**Gly-Met**

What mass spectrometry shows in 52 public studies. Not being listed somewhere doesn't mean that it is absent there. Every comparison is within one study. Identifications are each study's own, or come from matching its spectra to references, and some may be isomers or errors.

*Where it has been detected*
  liver (Mus musculus) [7 studies]
  feces (Mus musculus) [7 studies]
  feces (Homo sapiens) [4 studies]
  cecal contents (Mus musculus) [3 studies]
  colon contents (Mus musculus) [3 studies]
  liver (Eleutheronema tetradactylum) [2 studies]
  intestinal contents (Larimichthys crocea) [2 studies]
  intestinal contents (Mus musculus) [2 studies]
  feces (Rattus norvegicus) [2 studies]
  intestinal contents (Acrossocheilus fasciatus) [1 study]
  jejunal contents (Bos taurus) [1 study]
  rumen fluid (Capra hircus) [1 study]
  seed (Chenopodium quinoa) [1 study]
  intestinal contents (Cyprinus carpio) [1 study]
  cecum (Gallus gallus) [1 study]
  jejunal contents (Gallus gallus) [1 study]
  cultured cells (Hannaella zeae) [1 study]
  colon (Homo sapiens) [1 study]
  saliva (Homo sapiens) [1 study]
  intestinal contents (Micropterus salmoides) [1 study]
  cecal contents (Mus musculus with Clostridioides difficile) [1 study]
  feces (Mus musculus with Limosilactobacillus fermentum) [1 study]
  intestine (Mus musculus) [1 study]
  colon (Mus musculus) [1 study]
  colonic contents (Mus musculus) [1 study]
  gut contents (Mus musculus) [1 study]
  intestinal contents (Mus musculus with Escherichia coli) [1 study]
  colon (Rattus norvegicus) [1 study]
  intestinal contents (Siniperca chuatsi) [1 study]

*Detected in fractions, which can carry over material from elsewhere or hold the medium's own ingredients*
  culture medium (Enterobacter ludwigii) [1 study]
  cultured cells, extracellular vesicles (Shewanella oneidensis) [1 study]

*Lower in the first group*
  cecal contents of mice | cerulein-induced acute pancreatitis vs untreated, intestinal Muc2 knockout | 2.8-fold (n=6)
  cecal contents of mice | intestinal Muc2 knockout vs wild type, both with cerulein-induced acute pancreatitis | 2.3-fold (n=5)
  culture supernatants of vaginal bacteria | co-culture with Prevotella bivia vs Gardnerella vaginalis alone | 3.8-fold (n=3)
  low-molecular-weight (<3 kDa) fraction of bacterial culture medium (BHI broth) | Enterobacter ludwigii culture supernatant vs uninoculated medium | 2-fold (n=3)
  feces of male C57BL/6J mice | cefaclor exposure vs no antibiotic | 1.6-fold (n=10)